## Shoot polar metabolites of Lotus japonicus Gifu B129 under gradual NaCl stress

Gifu B129 is a standard accession of the model legume Lotus japonicus. Plants in soil were irrigated with nutrient solution whose NaCl was raised to 50, 100 and finally 150 mM from day 8, and controls got no added salt. After 32 days, whole vegetative shoots were frozen and their polar metabolites profiled by GC-MS.

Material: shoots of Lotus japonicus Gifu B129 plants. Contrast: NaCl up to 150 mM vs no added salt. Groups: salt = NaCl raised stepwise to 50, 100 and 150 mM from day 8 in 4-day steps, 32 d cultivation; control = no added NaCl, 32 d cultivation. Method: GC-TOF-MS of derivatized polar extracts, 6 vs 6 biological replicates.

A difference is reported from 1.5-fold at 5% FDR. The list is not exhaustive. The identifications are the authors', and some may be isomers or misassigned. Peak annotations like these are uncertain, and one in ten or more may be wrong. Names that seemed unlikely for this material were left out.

Of 45 compounds tested, 7 were higher and 8 lower in “salt” than in “control”.

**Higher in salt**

| compound | factor | q |
| --- | --- | --- |
| Proline | 15× | 0.0004 |
| 4-O-Methyl-myo-inositol | 3.9× | 1e-05 |
| Serine | 2.7× | 0.006 |
| Gulonic acid | 2.5× | 0.004 |
| Trehalose | 2.2× | 0.0004 |
| Galactinol | 2× | 0.0004 |
| myo-Inositol | 2× | 0.0004 |

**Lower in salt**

| compound | factor | q |
| --- | --- | --- |
| Putrescine | 4× | 0.004 |
| Fructose | 2.6× | 0.001 |
| Malonic acid | 2.4× | 0.004 |
| beta-Alanine | 2.3× | 0.004 |
| 4-Hydroxycinnamic acid | 2× | 0.02 |
| Fumaric acid | 2× | 0.007 |
| Threonic acid | 1.8× | 0.009 |
| Erythronic acid | 1.5× | 0.007 |

Proline is the dominant increase, at about fifteenfold. myo-Inositol, its methylated derivative 4-O-methyl-myo-inositol and galactinol also rise, all of which belong to inositol metabolism. Putrescine and fructose are lower under salt.